== Cer 18:1;O2/24:0 ==

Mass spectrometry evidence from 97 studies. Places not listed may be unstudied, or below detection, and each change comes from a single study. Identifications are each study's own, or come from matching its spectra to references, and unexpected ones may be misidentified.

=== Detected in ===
blood serum (Homo sapiens): 9 studies
blood plasma (Homo sapiens): 7 studies
heart (Mus musculus): 7 studies
liver (Mus musculus): 6 studies
HCT116 cells (Homo sapiens): 2 studies
breast milk (Homo sapiens): 2 studies
blood plasma (Mus musculus): 2 studies
colon contents (Mus musculus): 2 studies
colostrum (Bos taurus): 1 study
kidney marrow (Danio rerio): 1 study
peripheral blood mononuclear cells (Homo sapiens): 1 study
blood (Homo sapiens): 1 study
CEM-T4 cells (Homo sapiens): 1 study
Jurkat cells (Homo sapiens): 1 study
MOLT-4 cells (Homo sapiens): 1 study
ED cells (Homo sapiens): 1 study
MT-4 cells (Homo sapiens): 1 study
TL-Om1 cells (Homo sapiens): 1 study
skeletal muscle (Homo sapiens): 1 study
iPSC-derived brain organoids (Homo sapiens): 1 study
heart left ventricle (Homo sapiens): 1 study
breast cancer xenograft (Homo sapiens with Mus musculus): 1 study
breast cancer xenograft (Homo sapiens with Mus musculus with Gallus gallus): 1 study
LIM1215 cells (Homo sapiens): 1 study
tear fluid (Homo sapiens): 1 study
N/TERT-1 cells (Homo sapiens): 1 study
786-O xenograft tumor (Homo sapiens with Mus musculus): 1 study
cortical organoids (Homo sapiens): 1 study
saliva (Homo sapiens): 1 study
urine (Homo sapiens): 1 study
colorectal cancer organoids (Homo sapiens): 1 study
gingiva (Homo sapiens): 1 study
meningioma (Homo sapiens): 1 study
HepG2 cells (Homo sapiens): 1 study
AGS cells (Homo sapiens): 1 study
AGS cells (Homo sapiens with Human gammaherpesvirus 4): 1 study
OVCAR-8 cells (Homo sapiens): 1 study
786-O cells (Homo sapiens): 1 study
in vitro-differentiated adipocytes (Homo sapiens): 1 study
cerebral cortex (Homo sapiens): 1 study
corpus callosum (Homo sapiens): 1 study
PANC-1 cells (Homo sapiens): 1 study
SW1990 cells (Homo sapiens): 1 study
breast cancer cell lines (Homo sapiens): 1 study
embryonic fibroblasts (Mus musculus): 1 study
epidermis (Mus musculus): 1 study
striatum (Mus musculus): 1 study
EO771 cells (Mus musculus): 1 study
cancer-associated adipocytes (Mus musculus): 1 study
gastrocnemius muscle (Mus musculus): 1 study
bone marrow-derived osteoclasts (Mus musculus): 1 study
skin wound (Mus musculus): 1 study
spleen B cells (Mus musculus): 1 study
skin (Mus musculus): 1 study
tear fluid (Mus musculus): 1 study
colon (Mus musculus): 1 study
C2C12 cells (Mus musculus): 1 study
hepatocytes (Mus musculus): 1 study
milk (Mus musculus): 1 study
blood serum (Mus musculus): 1 study
colon contents (Mus musculus with Toxoplasma gondii): 1 study
renal proximal tubule cells (Mus musculus): 1 study
brain (Mus musculus): 1 study
inner ear (Mus musculus): 1 study
CD8-positive T cells (Mus musculus): 1 study
brown adipose tissue (Mus musculus): 1 study
kidney (Mus musculus): 1 study
eye (Mus musculus): 1 study
feces (Mus musculus): 1 study
bone marrow-derived megakaryocytes (Mus musculus): 1 study
bone marrow-derived macrophages (Mus musculus): 1 study
cerebral cortex (Mus musculus): 1 study
macrophages (Mus musculus): 1 study
colon contents (Mus musculus with Trichinella spiralis): 1 study
hippocampus (Mus musculus): 1 study
alveolar macrophages (Mus musculus): 1 study
skeletal muscle satellite cells (Ovis aries): 1 study
left ventricle (Papio anubis): 1 study
INS-1 cells (Rattus norvegicus): 1 study
backfat (Sus scrofa): 1 study
abdominal subcutaneous adipose tissue (Sus scrofa): 1 study
bone marrow adipose tissue (Sus scrofa): 1 study
mesenteric adipose tissue (Sus scrofa): 1 study
epicardial adipose tissue (Sus scrofa): 1 study
omental adipose tissue (Sus scrofa): 1 study
mammary adipose tissue (Sus scrofa): 1 study
pericardial adipose tissue (Sus scrofa): 1 study
perirenal adipose tissue (Sus scrofa): 1 study
retroperitoneal adipose tissue (Sus scrofa): 1 study
spleen-associated adipose tissue (Sus scrofa): 1 study
liver (Sus scrofa): 1 study
blubber (Tursiops truncatus): 1 study

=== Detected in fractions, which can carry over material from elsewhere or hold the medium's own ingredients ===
retina, photoreceptor outer segments (Danio rerio): 1 study
BV-2 cells, culture medium (Mus musculus): 1 study

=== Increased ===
24 h activation vs naive (0 h) — splenic CD8+ T cells from 8-week-old C57BL/6J mice, cultured in vitro — 3.3x (n=3)
48 h activation vs naive (0 h) — splenic CD8+ T cells from 8-week-old C57BL/6J mice, cultured in vitro — 21x (n=3)
96 h after activation vs naive (0 h) — splenic CD8+ T cells from 8-week-old C57BL/6J mice, cultured in vitro — 6.3x (n=3)
erastin (8 h) vs DMSO — SV40 large T-immortalized mouse embryonic fibroblasts — 1.8x (n=3)
MMD re-expression vs empty vector, both in MMD knockout — human OVCAR-8 ovarian carcinoma cells — 1.6x (n=3)

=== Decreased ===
acute Toxoplasma gondii ME49 infection (day 10) vs PBS-gavaged uninfected — colonic contents of female C57BL/6J mice — 2.8x (n=6)
A769662 (8 h) vs DMSO — SV40 large T-immortalized mouse embryonic fibroblasts — 5.5x (n=3)
A769662 plus erastin vs erastin alone (8 h) — SV40 large T-immortalized mouse embryonic fibroblasts — 2.3x (n=3)
TOFA (8 h) vs DMSO — SV40 large T-immortalized mouse embryonic fibroblasts — 1.7x (n=3)
TOFA plus erastin vs erastin alone (8 h) — SV40 large T-immortalized mouse embryonic fibroblasts — 2.7x (n=3)
palmitoleic acid (5 µM, 2 days) vs DMSO — mouse EO771 breast cancer cells — 3.9x (n=3)
ischemia-reperfusion injury (45 days) vs uninjured, aged mice — kidneys of male C57BL/6J mice — 2.2x (n=3)
MMD knockout (empty vector) vs non-targeting control — human OVCAR-8 ovarian carcinoma cells — 1.6x (n=3)
Acaca deficiency vs control, day 8 after LCMV infection — donor T follicular helper cells sorted from spleens of mouse recipients 8 days after LCMV infection — 2.3x (n=4)